# TG 20:4_36:0

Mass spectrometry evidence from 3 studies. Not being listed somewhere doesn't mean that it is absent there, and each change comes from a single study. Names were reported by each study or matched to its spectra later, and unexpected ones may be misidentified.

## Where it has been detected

- N/TERT-1 cells (Homo sapiens) — 1 study
- breast cancer cell lines (Homo sapiens) — 1 study
- EO771 cells (Mus musculus) — 1 study